Metabolite changes in mouse RAW 264.7 macrophages after 24 h lipopolysaccharide stimulation

Lipopolysaccharide (LPS), a component of the Gram-negative bacterial cell wall, activates macrophages through TLR4 and shifts their metabolism toward aerobic glycolysis. Among the best-known responses are induction of inducible nitric oxide synthase, which converts arginine to nitric oxide and citrulline, and of IRG1 (ACOD1), which makes itaconate from the TCA cycle intermediate aconitate. Here RAW 264.7 mouse macrophages were exposed to 1 µg/ml LPS or vehicle for 24 hours and polar metabolites were profiled by untargeted HILIC LC-MS in negative ion mode.

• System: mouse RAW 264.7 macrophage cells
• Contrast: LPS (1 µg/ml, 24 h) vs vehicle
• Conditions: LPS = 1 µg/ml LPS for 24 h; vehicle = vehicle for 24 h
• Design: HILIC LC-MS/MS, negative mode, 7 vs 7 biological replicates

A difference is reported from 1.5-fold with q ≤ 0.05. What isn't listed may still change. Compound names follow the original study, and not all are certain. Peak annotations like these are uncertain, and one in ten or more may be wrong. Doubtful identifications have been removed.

Of 35 compounds tested, 3 were higher and 21 lower in “LPS” than in “vehicle”.

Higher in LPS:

| molecule | fold | consistent replicates |
| --- | --- | --- |
| Citrulline | 3-fold | 7/7 |
| Itaconic acid | 2.9-fold | 7/7 |
| Glutamine | 1.8-fold | 6/7 |

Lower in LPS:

| metabolite | fold | consistent replicates |
| --- | --- | --- |
| Thymidine | 9-fold | 7/7 |
| Deoxyinosine | 5.1-fold | 7/7 |
| Arachidonic acid | 4.6-fold | 7/7 |
| NAD+ | 3.4-fold | 7/7 |
| Glutathione | 2.7-fold | 7/7 |
| Uridine | 2.5-fold | 7/7 |
| Adenylosuccinic acid | 2.3-fold | 7/7 |
| Inosine | 2.2-fold | 7/7 |
| Glutathione disulfide | 2.1-fold | 7/7 |
| CMP-N-acetylneuraminic acid | 2-fold | 7/7 |
| Malic acid | 1.8-fold | 7/7 |
| Pantothenic acid | 1.8-fold | 7/7 |
| Glycerol 1-phosphate | 1.7-fold | 7/7 |
| 5'-Methylthioadenosine | 1.7-fold | 6/7 |
| NADP+ | 1.7-fold | 7/7 |
| Proline | 1.6-fold | 7/7 |
| Taurine | 1.6-fold | 7/7 |
| Linoleic acid | 1.6-fold | 7/7 |
| AMP | 1.6-fold | 7/7 |
| 4-Hydroxyproline | 1.5-fold | 7/7 |
| S-Adenosylhomocysteine | 1.5-fold | 7/7 |

Citrulline and itaconic acid, products of the two classic LPS-induced enzymes iNOS and IRG1, are among the few metabolites that rise. Most other detected compounds fall, including nucleosides such as thymidine, deoxyinosine, uridine and inosine, as well as NAD+, glutathione and free arachidonic acid. These are untargeted relative intensities, so fold changes are approximate.